Title: Metabolites detected by negative-ion LC-MS in mouse liver and liver tumours

Liver tissue was taken from two mouse models of liver cancer and their controls and analysed by untargeted LC-MS. In the genetic model, the tumour suppressors Tsc1 and Pten are deleted in hepatocytes, which overactivates PI3K–mTOR growth signalling and leads to spontaneous hepatocellular carcinoma. In the chemical model, the carcinogen diethylnitrosamine (DEN) is combined with the liver toxin carbon tetrachloride (CCl4), which drives fibrosis and tumour formation. Normal livers, pre-tumour livers and carcinomas were all sampled in a study of how polyamines such as spermine guard against iron-driven ferroptosis.

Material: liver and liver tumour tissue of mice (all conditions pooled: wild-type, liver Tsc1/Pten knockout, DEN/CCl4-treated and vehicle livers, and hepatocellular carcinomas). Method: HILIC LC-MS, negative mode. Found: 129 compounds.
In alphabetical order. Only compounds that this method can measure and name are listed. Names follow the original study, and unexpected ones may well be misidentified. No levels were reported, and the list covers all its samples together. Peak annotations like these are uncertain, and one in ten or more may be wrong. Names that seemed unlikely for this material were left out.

1,5-Anhydroglucitol
12,13-DiHOME
12-HETE
13-HODE
2-Aminoadipic acid
2-Hydroxy-3-methylbutyric acid
2-Hydroxybutyric acid
2-Hydroxyglutaric acid
2-Oxobutanoic acid
2-Oxoglutaric acid
3-Hydroxybutyric acid
3-Hydroxydecanoic acid
3-Hydroxydodecanoic acid
3-Hydroxyoctanoic acid
3-Methyl-2-oxovaleric acid
3-Ureidopropionic acid
4'-Phosphopantothenic acid
4-Acetamidobutanoic acid
4-Hydroxyphenylacetic acid
9,10-EpOME
9-OxoODE
Acetylglycine
Adenine
ADP
ADP-ribose
Allantoin
alpha-Linolenic acid
alpha-Muricholic acid
Arachidonic acid
beta-Alanine
beta-Muricholic acid
Capric acid
Caprylic acid
CDP-ethanolamine
Chenodeoxycholic acid
Cholesterol sulfate
Cholic acid
cis-Aconitic acid
CMP
Creatinine
Deoxyguanosine
Deoxyinosine
Deoxyuridine
Dephospho-CoA
Dihomo-gamma-linolenic acid
Docosapentaenoic acid
EPA
FA 20:1
FA 20:2
FA 22:4
FMN
Fructose
Fumaric acid
GABA
gamma-Glu-Glu
Glu-Ala
Glu-Asp
Glu-Pro
Gluconic acid
Glucose
Glucose 6-phosphate
Glucuronic acid
Glutamic acid
Glutaric acid
Gly-Glu
Glyceric acid
Glycerol 3-phosphate
Glyco-beta-muricholic acid
Glycocholic acid
Heptadecanoic acid
Hippuric acid
Hyodeoxycholic acid
Indoxyl sulfate
Isobutyrylglycine
Isoleucine
Isovalerylglycine
Ketoleucine
Kynurenic acid
Lactic acid
Lauric acid
Leu-Glu
Linoleic acid
LPA 16:0
LPE 16:0
LPE 18:1
LPI 18:2
Malic acid
Malonic acid
Mannose
Mannose 6-phosphate
myo-Inositol
Myristic acid
N-Acetylasparagine
N-Acetylaspartic acid
N-Acetylglucosamine
N-Acetylglucosamine 1-phosphate
N-Acetylneuraminic acid
N6-Acetyllysine
Oleic acid
Palmitic acid
Palmitoleic acid
Pantothenic acid
PE 16:0_20:4
PE 18:0_20:4
Pentadecanoic acid
Phosphate
Phosphoenolpyruvic acid
Phosphoethanolamine
PS 18:0_18:2
PS 18:0_20:4
Pseudouridine
Pyroglutamic acid
Pyruvic acid
Ribulose 5-phosphate
Stearic acid
Tauro-beta-muricholic acid
Taurochenodeoxycholic acid
Taurocholic acid
Thymidine
Thymine
UDP-galactose
UDP-N-acetylglucosamine
UMP
Uric acid
Uridine
Urocanic acid
Valine
Xanthine
Xanthosine

Bile acids are prominent, including the rodent-specific alpha- and beta-muricholic acids and the taurine and glycine conjugates of beta-muricholic acid, as expected for liver. The list also holds many free fatty acids and oxidised linoleic acid products such as HODE, DiHOME, EpOME and 9-OxoODE, as well as nucleotide sugars like UDP-N-acetylglucosamine and UDP-galactose. Gut microbial co-metabolites such as indoxyl sulfate and hippuric acid are largely formed in the liver from microbial precursors that arrive in the portal blood.